## Arg-Gly

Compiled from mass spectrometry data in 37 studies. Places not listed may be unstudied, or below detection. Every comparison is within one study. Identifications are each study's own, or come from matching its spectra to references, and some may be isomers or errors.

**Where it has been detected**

• feces (Homo sapiens) | 6 studies
• feces (Mus musculus) | 6 studies
• blood serum (Mus musculus) | 2 studies
• liver (Mus musculus) | 2 studies
• intestinal contents (Acrossocheilus fasciatus) | 1 study
• whole body (Anopheles coluzzii with Plasmodium falciparum) | 1 study
• midgut (Bombyx mori) | 1 study
• blood serum (Bos taurus) | 1 study
• mammary epithelial cells (Bos taurus) | 1 study
• rumen fluid (Capra hircus) | 1 study
• cultured cells (Chromochloris zofingiensis) | 1 study
• root (Cucurbita pepo) | 1 study
• hindgut (Cyprinus carpio) | 1 study
• hindgut (Cyprinus carpio with Aeromonas hydrophila) | 1 study
• stomach (Homo sapiens) | 1 study
• AGS cells (Homo sapiens) | 1 study
• hepatopancreas (Macrobrachium rosenbergii) | 1 study
• intestine (Mus musculus) | 1 study
• gut contents (Mus musculus) | 1 study
• stomach (Mus musculus) | 1 study
• colon contents (Mus musculus) | 1 study
• rhizome (Paris fargesii) | 1 study
• rhizome (Paris forrestii) | 1 study
• rhizome (Paris polyphylla var. yunnanensis) | 1 study
• liver (Rattus norvegicus) | 1 study
• cecal contents (Rattus norvegicus) | 1 study

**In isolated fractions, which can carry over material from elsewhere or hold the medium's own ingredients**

• cultured cells, culture medium (Lacticaseibacillus rhamnosus) | 1 study
• cultured cells, culture medium (Limosilactobacillus fermentum) | 1 study
• cultured cells, culture medium (Myxococcus xanthus) | 1 study

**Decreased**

• LB broth culture supernatant for Sphingomonas paucimobilis | Sphingomonas paucimobilis-conditioned vs uninoculated LB medium | 4-fold (n=3)